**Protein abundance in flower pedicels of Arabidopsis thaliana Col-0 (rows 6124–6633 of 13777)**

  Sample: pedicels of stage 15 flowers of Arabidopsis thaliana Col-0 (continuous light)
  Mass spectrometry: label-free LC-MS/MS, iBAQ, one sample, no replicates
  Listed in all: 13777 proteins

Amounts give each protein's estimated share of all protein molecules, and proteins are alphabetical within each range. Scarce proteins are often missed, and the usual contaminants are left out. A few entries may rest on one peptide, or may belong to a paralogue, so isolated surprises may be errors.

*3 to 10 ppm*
  4CL2 4-coumarate--CoA ligase 2
  5MMP Metalloendoproteinase 5-MMP
  AAP3 Amino acid permease 3
  ABCC5 ABC transporter C family member 5
  ABCI21 ABC transporter I family member 21
  ABI1 Protein phosphatase 2C 56
  ABIL1 Protein ABIL1
  ACH2 Acyl-CoA hydrolase 2
  ACS12 Probable aminotransferase ACS12
  ADT5 Arogenate dehydratase 5, chloroplastic
  AGT3 Alanine--glyoxylate aminotransferase 2 homolog 2, mitochondrial
  AHL4 AT-hook motif nuclear-localized protein 4
  AHL9 AT-hook motif nuclear-localized protein 9
  AHP5 Histidine-containing phosphotransfer protein 5
  AIG2A Protein AIG2 A
  ALA3 Phospholipid-transporting ATPase 3
  ALG9 Alpha-1,2-mannosyltransferase ALG9
  ALMT5 Aluminum-activated malate transporter 5
  AO1 Primary amine oxidase 1
  APY7 Probable apyrase 7
  ARAC1 Rac-like GTP-binding protein ARAC1
  ARC5 Dynamin-like protein ARC5
  ARD2 Acireductone dioxygenase 2
  ARP9 Actin-related protein 9
  AT14A
  At1g02180 Ferredoxin-like protein
  At1g02370 Pentatricopeptide repeat-containing protein At1g02370, mitochondrial
  At1g04900 Protein arginine methyltransferase NDUFAF7
  At1g06060 LisH and RanBPM domains containing protein
  At1g06500 AT1G06500 protein
  At1g06620 1-aminocyclopropane-1-carboxylate oxidase homolog 1
  At1g08040 Trimethylguanosine synthase (DUF707)
  At1g09800 tRNA pseudouridine synthase
  At1g10850 Receptor-kinase isolog
  At1g10865 Cytochrome C oxidase assembly factor
  At1g12830 F13K23.8 protein
  At1g13130 At1g13130
  AT1G14130
  At1g14640 SWAP (Suppressor-of-White-APricot)/surp domain-containing protein
  At1g15060 Alpha/beta hydrolase family protein
  At1g15280 Uncharacterized protein At1g15280
  At1g15790 F7H2.13 protein
  At1g15810 Small ribosomal subunit protein uS15c
  At1g18180 3-oxo-5-alpha-steroid 4-dehydrogenase (DUF1295)
  At1g19240 T29M8.11
  At1g19690 At1g19690
  At1g21370 (thale cress) hypothetical protein
  At1g22910 RNA-binding (RRM/RBD/RNP motifs) family protein
  At1g22960 Pentatricopeptide repeat-containing protein At1g22960, mitochondrial
  AT1G24560
  At1g27385 Uncharacterized protein At1g27385
  At1g27595 Symplekin
  At1g27752 Ubiquitin system component Cue protein
  At1g31410 Uncharacterized protein At1g31410
  At1g32520 Uncharacterized protein At1g32520
  At1g45150 Alpha-1,6-mannosyl-glycoprotein 2-beta-N-acetylglucosaminyltransferase
  At1g48210 Protein kinase superfamily protein
  At1g48950 Uncharacterized protein
  At1g50570 At1g50570
  At1g51410 NAD-dependent epimerase/dehydratase domain-containing protein
  At1g53120 RNA-binding S4 domain-containing protein
  At1g56290 CwfJ-like family protein
  At1g56440 TPR5
  At1g58280 Phosphoglycerate mutase-like protein 2
  At1g60620 DNA-directed RNA polymerases I and III subunit RPAC1
  At1g62150 Mitochondrial transcription termination factor family protein
  At1g62870 F16P17.2 protein
  At1g63310 Uncharacterized protein At1g63310
  At1g65000 At1g65000
  At1g71350 At1g71350
  At1g73170 P-loop containing nucleoside triphosphate hydrolases superfamily protein
  At1g73350 Ankyrin repeat protein
  At1g73885 AT-rich interactive domain protein
  At1g77520 At1g77520
  At1g78010 TrmE-type G domain-containing protein
  At1g78200 Probable protein phosphatase 2C 17
  AT1G79070
  At2g04500 Cysteine/Histidine-rich C1 domain family protein
  At2g04940 Phospholipid scramblase
  At2g12400 Uncharacterized protein At2g12400
  At2g15240 At2g15240/F15A23.2
  At2g15270 PRKR-interacting protein 1
  At2g16595 Translocon-associated protein subunit alpha
  At2g18400 Putative ribosomal protein L6
  At2g18900 Uncharacterized protein At2g18900
  At2g18940 Pentatricopeptide repeat-containing protein At2g18940, chloroplastic
  At2g19490 DNA repair protein recA homolog 3, mitochondrial
  At2g19870 rRNA methyltransferase 1, mitochondrial
  At2g19880 ceramide glucosyltransferase
  At2g20560 J domain-containing protein
  At2g27360 GDSL esterase/lipase At2g27360
  At2g27900 AT2G27900 protein
  At2g28360 SIT4 phosphatase-associated family protein
  At2g31740 S-adenosyl-L-methionine-dependent methyltransferases superfamily protein
  At2g31800 Protein kinase domain-containing protein
  At2g32450 Uncharacterized TPR repeat-containing protein At2g32450
  At2g32500 At2g32500
  At2g34930 Disease resistance family protein / LRR family protein
  At2g36480 Uncharacterized protein At2g36480
  At2g38090 Duplicated homeodomain-like superfamily protein
  At2g38780 Cytochrome C oxidase subunit
  At2g39270 Probable adenylate kinase 6, chloroplastic
  At2g40815 Calcium-dependent lipid-binding (CaLB domain) family protein
  At2g41810 (thale cress) hypothetical protein
  At2g43240 CMP-sialic acid transporter 2
  At2g44710 RNA-binding (RRM/RBD/RNP motifs) family protein
  At2g44770 ELMO/CED-12 family protein
  At2g46080 (thale cress) hypothetical protein
  At2g46420 At2g46420/F11C10.11
  At2g46630 Putative extensin
  At2g46900 AT2G46900 protein
  At2g48020 Sugar transporter ERD6-like 7
  At3g06150 (thale cress) hypothetical protein
  At3g06310 NADH dehydrogenase [ubiquinone] 1 alpha subcomplex subunit 8-A
  At3g07568 (thale cress) hypothetical protein
  At3g08960 ARM repeat superfamily protein
  At3g10020 Plant/protein
  At3g10080 Germin-like protein subfamily 3 member 2
  At3g11230 Protein yippee-like At3g11230
  At3g13940 DNA binding / DNA-directed RNA polymerase
  AT3G14900
  At3g16220 Uncharacterized protein At3g16220
  At3g16230 AT3G16230 protein
  At3g17160 At3g17160
  At3g17668 ENA
  At3g18390 EMB1865
  At3g18430 Calcineurin b subunit (Protein phosphatase 2b regulatory subunit)-like protein
  At3g20920 Translocation protein SEC62
  At3g26085 CAAX amino terminal protease family protein
  At3g27325 GPI inositol-deacylase
  At3g27390 Uncharacterized membrane protein At3g27390
  At3g29170 (thale cress) hypothetical protein
  AT3G44850
  At3g47630 Phosphatidate cytidylyltransferase, mitochondrial
  At3g50370 Uncharacterized protein
  At3g50390 At3g50390
  At3g51100 Altered inheritance of mitochondria protein
  At3g51750 Uncharacterized protein
  At3g52070 Uncharacterized protein
  At3g52155 Uncharacterized protein At3g52155, chloroplastic
  At3g52900 Uncharacterized protein
  At3g53390 Transducin/WD40 repeat-like superfamily protein
  At3g55600 At3g55600
  At3g61480 Quinoprotein amine dehydrogenase, beta chain-like RIC1-like guanyl-nucleotide exchange factor
  At3g62080 Uncharacterized protein At3g62080
  At3g62810 (thale cress) hypothetical protein
  AT4G00420
  At4g01210 Uncharacterized protein AT4g01210
  At4g01330 non-specific serine/threonine protein kinase
  AT4G02120
  At4g02860 Uncharacterized protein At4g02860
  At4g03130 BRCT domain-containing DNA repair protein
  At4g03150 Uncharacterized protein
  At4g06599 Ubiquitin-like domain-containing CTD phosphatase
  At4g08230 Glycine-rich protein
  At4g10330 (thale cress) hypothetical protein
  At4g11410 NAD(P)-binding Rossmann-fold superfamily protein
  At4g12070 Uncharacterized protein At4g12070/F16J13_140
  At4g12300 Cytochrome P450
  At4g13180 Uncharacterized protein
  At4g13220 AT4G13220 protein
  At4g14145 At4g14145
  At4g14385 Chromatin modification-related protein MEAF6
  At4g14600 Bet1-like protein At4g14600
  At4g15420 Ubiquitin fusion degradation UFD1 family protein
  AT4G17010
  At4g18230 UDP-N-acetylglucosamine transferase subunit ALG14
  At4g20460 Probable UDP-arabinose 4-epimerase 3
  AT4G21445
  At4g23490 AT4G23490 protein
  At4g23860 PHD finger protein-like protein
  AT4G25150
  At4g25290 DNA photolyase
  At4g25730 Putative rRNA methyltransferase
  At4g26480 KH domain-containing protein At4g26480
  At4g27020 AT4g27020/F10M23_360
  At4g27270 Probable NAD(P)H dehydrogenase (quinone) FQR1-like 1
  At4g36390 CDK5RAP1-like protein
  AT4G36420
  At4g37310 Cytochrome P450 like protein
  At4g38150 Pentatricopeptide repeat-containing protein At4g38150
  At5g01260 Carbohydrate-binding-like fold
  At5g05100 (thale cress) hypothetical protein
  At5g07360 Amidase family protein
  At5g07860 HXXXD-type acyl-transferase family protein
  At5g09770 At5g09770
  At5g10020 Probable inactive receptor kinase At5g10020
  AT5G10700
  At5g10950 Tudor/PWWP/MBT superfamily protein
  At5g13260 Coiled-coil domain-containing protein SCD2
  At5g14050 U3 small nucleolar RNA-associated protein 18 homolog
  At5g15680 (thale cress) hypothetical protein
  At5g15880 At5g15880
  At5g16210 AT5g16210/T21H19_130
  At5g16950 Uncharacterized protein
  At5g18430 GDSL esterase/lipase At5g18430
  At5g18460 Neprosin PEP catalytic domain-containing protein
  At5g18940 At5g18940
  At5g25270 Ubiquitin-like superfamily protein
  At5g25490 Ran BP2/NZF zinc finger-like superfamily protein
  At5g27410 Branched-chain-amino-acid aminotransferase-like protein 2
  At5g27490 Protein YIP
  At5g32450 RRM domain-containing protein
  At5g35680 Eukaryotic translation initiation factor 4C
  At5g35735 Cytochrome b561 and DOMON domain-containing protein At5g35735
  At5g37590 Tetratricopeptide repeat (TPR)-like superfamily protein
  At5g41330 BTB/POZ domain-containing protein At5g41330
  AT5G42760
  AT5G42860
  At5g46850 Phosphatidylinositol-glycan biosynthesis class X-like protein
  At5g47330 Uncharacterized protein
  At5g48380 Probably inactive leucine-rich repeat receptor-like protein kinase At5g48380
  At5g49215 Pectin lyase-like superfamily protein
  At5g49400 (thale cress) hypothetical protein
  At5g49930 Uncharacterized protein At5g49930
  At5g51220 Uncharacterized protein At5g51220
  At5g52960 (thale cress) hypothetical protein
  At5g53800 Uncharacterized protein
  At5g57370 U4/U6.U5 small nuclear ribonucleoprotein 27kDa protein domain-containing protein
  At5g57950 PDZ domain-containing protein
  At5g58200 Phosphoesterase
  At5g58300 Probable inactive receptor kinase At5g58300
  At5g59210 Myosin heavy chain-like protein
  At5g61910 DCD (Development and Cell Death) domain protein
  At5g64500 Probable sphingolipid transporter spinster homolog 2
  At5g64830 Programmed cell death protein 2 C-terminal domain-containing protein
  At5g65205 AT5g10050/T31P16_40
  At5g65490 Protein ecdysoneless homolog
  At5g65685 starch synthase
  At5g67050 Alpha/beta-Hydrolases superfamily protein
  At5g67350 At5g67350
  ATG4B Cysteine protease ATG4b
  ATMAP4K
  ATXR2 Histone-lysine N-methyltransferase ATXR2
  AUG5 AUGMIN subunit 5
  AUXI1 Auxilin-related protein 1
  AVT3C Amino acid transporter AVT3C
  AZG1 Adenine/guanine permease AZG1
  BAM9 Inactive beta-amylase 9
  BASS4 Probable sodium/metabolite cotransporter BASS4, chloroplastic
  BBR E3 ubiquitin ligase BIG BROTHER-related
  BCAT6 Branched-chain-amino-acid aminotransferase 6
  BGLU10 Beta-glucosidase 10
  BGLU16 Beta-glucosidase 16
  BHLH3 Transcription factor bHLH3
  BIO3-BIO1 Bifunctional dethiobiotin synthetase/7,8-diamino-pelargonic acid aminotransferase, mitochondrial
  BIR2 Inactive LRR receptor-like serine/threonine-protein kinase BIR2
  BOP1 Ribosome biogenesis protein BOP1 homolog
  BRIX1-2 Ribosome biogenesis protein BRX1 homolog 2
  BRM ATP-dependent helicase BRM
  BRR2C DExH-box ATP-dependent RNA helicase DExH14
  BZIP30 bZIP transcription factor 30
  CBP60C Calmodulin-binding protein 60 C
  CBSDUF3 DUF21 domain-containing protein At2g14520
  CBSDUFCH2 DUF21 domain-containing protein At1g55930, chloroplastic
  CCB2 Protein COFACTOR ASSEMBLY OF COMPLEX C SUBUNIT B CCB2, chloroplastic
  CDC48E Cell division control protein 48 homolog E
  CDKC-2 Cyclin-dependent kinase C-2
  CERK1 Chitin elicitor receptor kinase 1
  CGL160 Protein CONSERVED ONLY IN THE GREEN LINEAGE 160, chloroplastic
  CID3 Polyadenylate-binding protein-interacting protein 3
  CINV2 Alkaline/neutral invertase CINV2
  CKA1 Casein kinase II subunit alpha-1
  CKL12 Casein kinase 1-like protein 12
  CM1 Chorismate mutase 1, chloroplastic
  CML38 Calcium-binding protein CML38
  CP2 2-oxoglutarate and iron-dependent oxygenase domain-containing protein CP2
  CPK12 Calcium-dependent protein kinase 12
  CpNIFS3 Probable L-cysteine desulfhydrase, chloroplastic
  CRK10 Cysteine-rich receptor-like protein kinase 10
  CRL Chromophore lyase CRL, chloroplastic
  CSLC4 Xyloglucan glycosyltransferase 4
  CSLC6 Probable xyloglucan glycosyltransferase 6
  CSLD3 Cellulose synthase-like protein D3
  CTL2 Chitinase-like protein 2
  CTU2 Cytoplasmic tRNA 2-thiolation protein 2
  CYCL1-1 Cyclin-L1-1
  CYP59 Peptidyl-prolyl cis-trans isomerase CYP59
  CYP706A6
  DCAF1 DDB1- and CUL4-associated factor homolog 1
  DCP2 mRNA-decapping enzyme subunit 2
  DHS Deoxyhypusine synthase
  DPBF3 ABSCISIC ACID-INSENSITIVE 5-like protein 2
  DPL1 Sphingosine-1-phosphate lyase
  DRP1B Phragmoplastin DRP1B
  DRT111 DNA-damage-repair/toleration protein 111
  DTX37 Protein DETOXIFICATION 37
  DTX44 Protein DETOXIFICATION 44, chloroplastic
  DWA2 WD repeat-containing protein DWA2
  DXO1 NAD-capped RNA hydrolase DXO1
  EAP3 Protein ENDOPLASMIC RETICULUM-ARRESTED PEN3
  EB1B Microtubule-associated protein RP/EB family member 1B
  EBP2 Probable rRNA-processing protein EBP2 homolog
  EFR LRR receptor-like serine/threonine-protein kinase EFR
  EIN2 Ethylene-insensitive protein 2
  ELF9
  ELM1 Mitochondrial fission protein ELM1
  ELP4 Elongator complex protein 4
  EMB2750 Pentatricopeptide repeat-containing protein At3g06430, chloroplastic
  EMB506 Ankyrin repeat domain-containing protein EMB506, chloroplastic
  EMB514 Protein EMBRYO DEFECTIVE 514
  EML1 Protein EMSY-LIKE 1
  ENDO1 Endonuclease 1
  ENODL18 Early nodulin-like protein 18
  ENODL8 Early nodulin-like protein 8
  ERECTA LRR receptor-like serine/threonine-protein kinase ERECTA
  ESK1 Xylan O-acetyltransferase 1
  ESP4
  FAO4B Long-chain-alcohol oxidase FAO4B
  FDM1 Factor of DNA methylation 1
  FH Frataxin, mitochondrial
  FKGP Bifunctional fucokinase/GDP-fucose pyrophosphorylase
  FPP6 Filament-like plant protein 6
  FRS12 Protein FAR1-RELATED SEQUENCE 12
  GCS1 Mannosyl-oligosaccharide glucosidase GCS1
  GGH3 Probable gamma-glutamyl hydrolase 3
  GIL1 Protein GRAVITROPIC IN THE LIGHT 1
  GONST3 GDP-mannose transporter GONST3
  GPL1 GLABROUS1 enhancer-binding protein-like 1
  GRP23 Pentatricopeptide repeat-containing protein At1g10270
  HAB1 Protein phosphatase 2C 16
  HAL3A Phosphopantothenoylcysteine decarboxylase
  HCC2 Protein SCO1 homolog 2, mitochondrial
  HIPL1 HIPL1 protein
  HIPP34 Heavy metal-associated isoprenylated plant protein 34
  HOP3 Hsp70-Hsp90 organizing protein 3
  HPTG1 Hydroxyproline O-galactosyltransferase HPGT1
  HVA22C HVA22-like protein c
  ICP55 Intermediate cleaving peptidase 55, mitochondrial
  ICR4 Interactor of constitutive active ROPs 4
  IF3-1 Translation initiation factor IF3-1, mitochondrial
  ILP1 Transcriptional repressor ILP1
  IMP4
  INVA Alkaline/neutral invertase A, mitochondrial
  IP5P3 Type IV inositol polyphosphate 5-phosphatase 3
  KEG E3 ubiquitin-protein ligase KEG
  KIN14M Kinesin-like protein KIN-14M
  KIN4A Kinesin-like protein KIN-4A
  KIN7L Kinesin-like protein KIN-7L, chloroplastic
  KLCR2 Protein KINESIN LIGHT CHAIN-RELATED 2
  KU80 ATP-dependent DNA helicase 2 subunit KU80
  LAC2 Laccase-2
  LACS3 Long chain acyl-CoA synthetase 3
  LARP1C La-related protein 1C
  LAX1 Auxin transporter-like protein 1
  LSD1 Protein LSD1
  LTPG7 Non-specific lipid transfer protein GPI-anchored 7
  M3KE1 MAP3K epsilon protein kinase 1
  MAP65-6 65-kDa microtubule-associated protein 6
  MCU2 Calcium uniporter protein 2, mitochondrial
  MDH3 Malate dehydrogenase 3, cytoplasmic
  MED18 Mediator of RNA polymerase II transcription subunit 18
  MED22B Mediator of RNA polymerase II transcription subunit 22b
  MED28 Mediator of RNA polymerase II transcription subunit 28
  MEE14 CCG-binding protein 1
  MEE40 Pentatricopeptide repeat-containing protein At3g53700, chloroplastic
  MKK4 Mitogen-activated protein kinase kinase 4
  MLO1 MLO-like protein 1
  MOS1 Protein MODIFIER OF SNC1 1
  MOS14 Transportin MOS14
  MPK20 Mitogen-activated protein kinase 20
  MRF2 MA3 DOMAIN-CONTAINING TRANSLATION REGULATORY FACTOR 2
  MYOB3 Myosin-binding protein 3
  NAC026 NAC domain-containing protein 26
  NADP-ME3 NADP-dependent malic enzyme 3
  NANA Aspartic proteinase NANA, chloroplast
  NDX1 Protein NEOXANTHIN-DEFICIENT 1
  NEK7 Serine/threonine-protein kinase Nek7
  NHX1 Sodium/hydrogen exchanger 1
  NMT3 Phosphoethanolamine N-methyltransferase 3
  NPC1 Non-specific phospholipase C1
  NPF2.11 Protein NRT1/ PTR FAMILY 2.11
  NPF2.13 Protein NRT1/ PTR FAMILY 2.13
  NPY5 Phototropic-responsive NPH3 family protein NPY5
  NRPA1 DNA-directed RNA polymerase I subunit 1
  NRPB4 DNA-directed RNA polymerase II subunit 4
  NRPD4 DNA-directed RNA polymerases IV and V subunit 4
  NUDT6 Nudix hydrolase 6
  NUP1 Nuclear pore complex protein NUP1
  NUP214 Nuclear pore complex protein NUP214
  OFUT27 O-fucosyltransferase 27
  OFUT30 O-fucosyltransferase 30
  OFUT35 O-fucosyltransferase 35
  OFUT36 O-fucosyltransferase 36
  OMA1 Mitochondrial metalloendopeptidase OMA1
  OPT3 Oligopeptide transporter 3
  OSCA1.8 Hyperosmolality-gated Ca2+ permeable channel 1.8
  OTU3 OVARIAN TUMOR DOMAIN-containing deubiquitinating enzyme 3
  OTU4 OVARIAN TUMOR DOMAIN-containing deubiquitinating enzyme 4
  P23-2 Co-chaperone protein p23-2
  PAP11 Probable plastid-lipid-associated protein 11, chloroplastic
  PAP5 Probable plastid-lipid-associated protein 5, chloroplastic
  PAT13 Probable protein S-acyltransferase 13
  PBL1 Probable serine/threonine-protein kinase PBL1
  PCMP-H90 Pentatricopeptide repeat-containing protein At5g13270, chloroplastic
  PCO4 Plant cysteine oxidase 4
  PCR5 Protein PLANT CADMIUM RESISTANCE 5
  PDP1 PWWP domain-containing protein 1
  PES Pescadillo homolog
  PETJ Cytochrome c6, chloroplastic
  PEX11A Peroxisomal membrane protein 11A
  PEX19-2 Peroxisome biogenesis protein 19-2
  PGPP1 Phosphatidylglycerophosphate phosphatase 1, chloroplastic/mitochondrial
  PGR3 Pentatricopeptide repeat-containing protein At4g31850, chloroplastic
  PHF1 SEC12-like protein 1
  PLA2-BETA Phospholipase A2-beta
  PMAT2 Phenolic glucoside malonyltransferase 2
  PME61 Probable pectinesterase/pectinesterase inhibitor 61
  PME64 Probable pectinesterase/pectinesterase inhibitor 64
  PME68 Probable pectinesterase 68
  PMEI7 Pectinesterase inhibitor 7
  PNG1 Peptide-N(4)-(N-acetyl-beta-glucosaminyl)asparagine amidase
  PNP2 Polyribonucleotide nucleotidyltransferase 2, mitochondrial
  POLA DNA polymerase alpha catalytic subunit
  PP16-1 16 kDa phloem protein 1
  PP2C64 Probable protein phosphatase 2C 64
  PPX1 Serine/threonine-protein phosphatase PP-X isozyme 1
  PRA1B3 PRA1 family protein B3
  PRDA1 Protein PEP-RELATED DEVELOPMENT ARRESTED 1, chloroplastic
  PRMT6 Probable protein arginine N-methyltransferase 6
  PROT1 Proline transporter 1
  PRT1 E3 ubiquitin-protein ligase PRT1
  PSAH2 Photosystem I reaction center subunit VI-2, chloroplastic
  PUB42 Putative U-box domain-containing protein 42
  PUMP2 Mitochondrial uncoupling protein 2
  PUP14 Purine permease 14
  PURU1 Formyltetrahydrofolate deformylase 1, mitochondrial
  PUX2 Plant UBX domain-containing protein 2
  PUX9 Plant UBX domain-containing protein 9
  QSOX1 Sulfhydryl oxidase 1
  RABG2 Ras-related protein RABG2
  RABG3B Ras-related protein RABG3b
  RBL2 RHOMBOID-like protein 2
  RBL9 RHOMBOID-like protein 9, chloroplastic
  RCF3 RNA-binding KH domain-containing protein RCF3
  RD22 BURP domain protein RD22
  RDM4 RNA-directed DNA methylation 4
  REIL2 Cytoplasmic 60S subunit biogenesis factor REI1 homolog 2
  RGLG1 E3 ubiquitin-protein ligase RGLG1
  RIBA3 Monofunctional riboflavin biosynthesis protein RIBA 3, chloroplastic
  RICE2 Protein RISC-INTERACTING CLEARING 3'-5' EXORIBONUCLEASE 2
  RIN4 RPM1-interacting protein 4
  RL4 Protein RADIALIS-like 4
  RLK
  RNR2A Ribonucleoside-diphosphate reductase small chain A
  RRP44A Exosome complex exonuclease RRP44 homolog A
  RRP5 rRNA biogenesis protein RRP5
  RSA1 Protein SHORT ROOT IN SALT MEDIUM 1
  RUS2 Protein root UVB sensitive 2, chloroplastic
  S40-7 Protein S40-7
  SAC9 Probable phosphoinositide phosphatase SAC9
  SAP1 Zinc finger A20 and AN1 domain-containing stress-associated protein 1
  SAP7 Zinc finger A20 and AN1 domain-containing stress-associated protein 7
  SBE3 1,4-alpha-glucan-branching enzyme 3, chloroplastic/amyloplastic
  SBH2 Sphinganine C4-monooxygenase 2
  SCPL10 Serine carboxypeptidase-like 10
  SDH7A Succinate dehydrogenase subunit 7A, mitochondrial
  SDHAF2 Succinate dehydrogenase assembly factor 2, mitochondrial
  SLAH2 S-type anion channel SLAH2
  SLD1 Delta(8)-fatty-acid desaturase 1
  SNX2B Sorting nexin 2B
  SPPL1 Signal peptide peptidase-like 1
  SPS4 Sucrose-phosphate synthase 4
  SRK2B Serine/threonine-protein kinase SRK2B
  SRK2I Serine/threonine-protein kinase SRK2I
  SRM1 Transcription factor SRM1
  STL1 Probable glycosyltransferase STELLO1
  STR8 Rhodanese-like domain-containing protein 8, chloroplastic
  SUVH1 Histone-lysine N-methyltransferase, H3 lysine-9 specific SUVH1
  SWAP1 SUPPRESSOR-OF-WHITE-APRICOT/SURP RNA-binding domain containing protein 1
  SYD Chromatin structure-remodeling complex protein SYD
  SYP81 Syntaxin-81
  TAF12B Transcription initiation factor TFIID subunit 12b
  TAF4B Transcription initiation factor TFIID subunit 4b
  TAF5 Transcription initiation factor TFIID subunit 5
  TBL16 Protein trichome birefringence-like 16
  TBL2 Protein trichome birefringence-like 2
  TBR Protein trichome birefringence
  TCX5 Protein tesmin/TSO1-like CXC 5
  TFCC Tubulin-folding cofactor C
  TFIIA-S Transcription initiation factor IIA subunit 2
  TGD1 Protein TRIGALACTOSYLDIACYLGLYCEROL 1, chloroplastic
  THIM Hydroxyethylthiazole kinase
  THO2 THO complex subunit 2
  THO7B THO complex subunit 7B
  THY-2 Bifunctional dihydrofolate reductase-thymidylate synthase 2
  TOP1A DNA topoisomerase 1 alpha
  TOR Serine/threonine-protein kinase TOR
  TUN UDP-glycosyltransferase TURAN
  TYW1 S-adenosyl-L-methionine-dependent tRNA 4-demethylwyosine synthase
  UBA2B UBP1-associated protein 2B
  UBC32 Ubiquitin-conjugating enzyme E2 32
  UBC35 Ubiquitin-conjugating enzyme E2 35
  UBL5 Ubiquitin-like protein 5
  UGE3 Bifunctional UDP-glucose 4-epimerase and UDP-xylose 4-epimerase 3
  UGE5 UDP-glucose 4-epimerase 5
  UGT76E11 UDP-glycosyltransferase 76E11
  UGT87A2 UDP-glycosyltransferase 87A2
  UPS4 Ureide permease 4
  URGT2 UDP-rhamnose/UDP-galactose transporter 2
  VAR3 Zinc finger protein VAR3, chloroplastic
  VHA-B3 V-type proton ATPase subunit B3
  VPS60-1 Vacuolar protein sorting-associated protein 60.1
  WCRKC1 Thioredoxin-like 3-1, chloroplastic
  WEB1 Protein WEAK CHLOROPLAST MOVEMENT UNDER BLUE LIGHT 1
  WIT2 WPP domain-interacting tail-anchored protein 2
  XRCC4 DNA repair protein XRCC4
  XTH16 Probable xyloglucan endotransglucosylase/hydrolase protein 16
  YLMG1-1 YlmG homolog protein 1-1, chloroplastic
  ZDP Polynucleotide 3'-phosphatase ZDP